Title: Short-chain fatty acids produced by a Lachnospiraceae bacterium in PYG medium

Supernatant from a Lachnospiraceae bacterium grown anaerobically for 48 h in PYG medium is compared with the same medium incubated without bacteria. The difference shows which short-chain fatty acids the bacterium releases. The study proposes that propionate from this bacterium slows the growth of kidney cancer cells.

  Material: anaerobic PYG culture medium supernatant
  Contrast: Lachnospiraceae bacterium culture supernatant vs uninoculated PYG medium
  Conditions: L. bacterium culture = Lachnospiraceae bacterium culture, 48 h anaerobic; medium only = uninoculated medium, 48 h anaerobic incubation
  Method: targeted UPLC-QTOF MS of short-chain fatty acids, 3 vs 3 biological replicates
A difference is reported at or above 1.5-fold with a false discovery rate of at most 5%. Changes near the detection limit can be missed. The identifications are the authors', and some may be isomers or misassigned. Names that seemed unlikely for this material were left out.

Of 7 compounds tested, 4 were higher and none lower in “L. bacterium culture” than in “medium only”.

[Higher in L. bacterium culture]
compound,factor,same direction in
Propionic acid,410x,3/3
Isovaleric acid,52x,3/3
Valeric acid,6.8x,3/3
Acetic acid,5.5x,3/3

Propionic acid shows by far the largest increase over blank medium. Isovaleric, valeric and acetic acids also rise. All replicates on each side agree closely.